Title: TG 62:9

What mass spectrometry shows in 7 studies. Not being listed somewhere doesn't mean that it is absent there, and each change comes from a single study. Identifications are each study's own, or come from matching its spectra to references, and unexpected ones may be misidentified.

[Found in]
blood plasma (Gadus morhua)	1 study
esophageal squamous cell carcinoma cells (Homo sapiens)	1 study
monocyte-derived macrophages (Homo sapiens with Mycobacterium tuberculosis)	1 study
heart (Mus musculus)	1 study
ovary (Mytilus edulis)	1 study
testis (Mytilus edulis)	1 study
ocean water column (microbial community)	1 study

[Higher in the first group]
Taz knockout vs wild type, both on control chow, in heart of mice: 4.6× (n=6)
day 7 thrombopoietin culture vs freshly isolated day 0, in megakaryocytes from bone marrow of C57BL/6J mice: 17× (n=3)